Title: Glycerolipids, lysophosphatidylcholines and sphinganine detected in wild-type Candida glabrata in DMEM

Wild-type Candida glabrata (strain CBS138) was grown to stationary phase in YPD, then washed and incubated for 3 h at 37 °C in DMEM, a host-mimicking medium. Whole cells were extracted and analysed with a targeted LC-MS/MS lipid panel in positive ion mode.

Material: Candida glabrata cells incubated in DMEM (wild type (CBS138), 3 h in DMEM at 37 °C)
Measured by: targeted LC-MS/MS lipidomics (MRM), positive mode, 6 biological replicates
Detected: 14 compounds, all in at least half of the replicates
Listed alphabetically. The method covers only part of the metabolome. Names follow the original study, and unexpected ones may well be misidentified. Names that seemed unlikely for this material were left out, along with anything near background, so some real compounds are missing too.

DG 16:0_16:0
DG 16:0_16:1
DG 16:0_18:0
DG 16:0_18:1
DG 16:1_16:1
DG 16:1_18:1
DG 18:0_18:1
DG 18:1_18:1
LPC 16:0
LPC 18:0
LPC 18:1
MG 16:0
MG 18:0
Sphinganine

All acyl chains listed are 16- or 18-carbon and either saturated or monounsaturated, which fits the fatty acid composition typical of Candida glabrata. The list covers diacylglycerols, monoacylglycerols, lysophosphatidylcholines and the sphingoid base sphinganine. It reflects one targeted panel and is not a full survey of the cell's lipids.